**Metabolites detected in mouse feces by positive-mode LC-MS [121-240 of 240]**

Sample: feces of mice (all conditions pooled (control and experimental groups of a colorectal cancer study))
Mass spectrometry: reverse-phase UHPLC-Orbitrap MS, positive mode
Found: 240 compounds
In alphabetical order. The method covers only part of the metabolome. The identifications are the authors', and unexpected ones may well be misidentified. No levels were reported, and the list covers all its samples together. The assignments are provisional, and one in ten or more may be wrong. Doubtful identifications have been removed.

LPE 18:0; LPE 18:1; LPE 18:2; LPE 20:4; Lys-Ala; Lys-Ile; Lys-Phe; Lysine; Maltose; Met-Met; Met-Pro; Met-Val; Methionine; Methionine sulfoxide; MG 16:0; MG 18:1; MG 18:2; Muricholic acid; N-Acetylglutamine; N-Acetylhistamine; N-Acetylmethionine.
N-Acetylmuramic acid; N-Acetylphenylalanine; N-Acetylproline; N-Acetylputrescine; N-Acetylserine; N-Acetylthreonine; N-Acetyltryptophan; N1,N12-Diacetylspermine; N1,N8-Diacetylspermidine; N2-Acetyllysine; N6,N6,N6-Trimethyllysine; N8-Acetylspermidine; Nicotinic acid; Oleoyl ethanolamide; Palmitoylethanolamide; Pantothenic acid; PC 18:0_18:2; Phe-Asn; Phe-Asp; Phe-Gln; Phe-Glu.
Phe-Ile; Phe-Leu; Phe-Met; Phe-Phe; Phe-Pro; Phe-Trp; Phe-Tyr; Phe-Val; Phenethylamine; Phenylacetylglycine; Pheophorbide A; Phytosphingosine; Pro-Ala; Pro-Gln; Pro-Lys; Pro-Met; Pro-Pro; Pro-Trp; Pro-Tyr; Proline; Pyridoxine.
Riboflavin; Ser-Leu; Ser-Lys; Ser-Phe; Ser-Pro; Ser-Trp; Ser-Tyr; Ser-Val; Serine; Spermidine; Sphinganine; Sphingosine; Stearoyl ethanolamide; Taurine; Taurodeoxycholic acid; Taurohyocholic acid; Thiamine; Thr-Glu; Thr-Leu; Thr-Lys; Thr-Phe.
Thr-Pro; Thr-Thr; Thr-Trp; Thr-Val; Threonine; Thymine; Trigonelline; Trimethylamine N-oxide; Trp-Glu; Trp-Leu; Trp-Pro; Trp-Thr; Trp-Trp; Trp-Val; Tryptamine; Tyr-Glu; Tyr-Leu; Tyr-Phe; Tyr-Pro; Tyramine; Uracil.
Urobilin; Urocanic acid; Val-Asp; Val-Gln; Val-Glu; Val-Leu; Val-Lys; Val-Met; Val-Pro; Val-Thr; Val-Tyr; Val-Val; Valine; Xanthine; Xanthurenic acid.